Title: Homoglutathione

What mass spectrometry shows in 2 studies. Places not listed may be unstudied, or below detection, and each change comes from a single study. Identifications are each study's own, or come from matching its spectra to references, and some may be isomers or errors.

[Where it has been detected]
- seed (Glycine max)  1 study
- fermented mung bean sour liquid (microbial community with Vigna radiata)  1 study

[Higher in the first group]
- 12 h vs 1 h of fermentation, in mung bean sour liquid, a traditionally fermented food: 2.4-fold (n=6)

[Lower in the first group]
- 24 h vs 1 h of fermentation, in mung bean sour liquid, a traditionally fermented food: 1.7-fold (n=6)